# GlcCer 18:1;O2/23:0

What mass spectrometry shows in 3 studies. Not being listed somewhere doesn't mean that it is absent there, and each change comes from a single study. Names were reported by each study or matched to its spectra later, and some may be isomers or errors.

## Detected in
  blood plasma (Homo sapiens) [1 study]
  blood serum (Homo sapiens) [1 study]
  heart (Mus musculus) [1 study]